Metabolites of a high-hydrogen Chlamydomonas reinhardtii strain versus wild type during hydrogen production

Chlamydomonas reinhardtii can make hydrogen gas when sulfur starvation in the light lowers photosystem II activity, the culture turns anaerobic and the chloroplast hydrogenase is switched on. Stm6Glc4 is a high-hydrogen strain that carries the HUP1 hexose symporter, so it can take up glucose. Here it is compared with the wild-type strain CC406, which has a similar genetic background. Both were washed into sulfur-depleted acetate medium with 1 mM glucose and sampled during hydrogen production in strong continuous light.

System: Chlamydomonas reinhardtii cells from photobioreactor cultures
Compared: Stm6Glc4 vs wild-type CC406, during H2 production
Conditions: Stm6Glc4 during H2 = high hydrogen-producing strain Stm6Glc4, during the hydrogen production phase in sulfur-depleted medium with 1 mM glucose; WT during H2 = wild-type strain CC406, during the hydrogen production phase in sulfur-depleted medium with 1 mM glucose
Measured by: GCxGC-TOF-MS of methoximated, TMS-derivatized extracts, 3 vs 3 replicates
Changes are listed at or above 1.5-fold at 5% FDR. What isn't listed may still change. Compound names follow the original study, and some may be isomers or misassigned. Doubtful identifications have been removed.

Of 15 compounds tested, 1 was higher and none lower in “Stm6Glc4 during H2” than in “WT during H2”.

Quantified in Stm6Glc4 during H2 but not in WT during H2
molecule	replicates detected
alpha-Tocopherol	3/3

Alpha-tocopherol, the main chloroplast lipid-soluble antioxidant, was detected only in the high-hydrogen strain. A methanol extract captures this lipid incompletely, so the difference may reflect detection near threshold and not a complete absence in wild type.